Title: N,N-Dimethyl-Pro-Pro

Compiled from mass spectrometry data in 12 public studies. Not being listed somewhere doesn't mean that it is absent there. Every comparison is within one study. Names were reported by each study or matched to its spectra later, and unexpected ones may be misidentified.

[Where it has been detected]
- blood plasma (Homo sapiens); 4 studies
- blood serum (Homo sapiens); 2 studies
- breast milk (Homo sapiens); 2 studies
- urine (Homo sapiens); 1 study
- breast tumor (Homo sapiens); 1 study
- patient-derived xenograft tumor (Homo sapiens with Mus musculus); 1 study
- placenta (Mus musculus); 1 study
- blood serum (Mus musculus); 1 study
- feces (Mus musculus); 1 study
- blood serum (Sus scrofa); 1 study

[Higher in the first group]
- antibiotic treatment vs untreated, in feces of female C57BL/6J mice: 200x (n=8)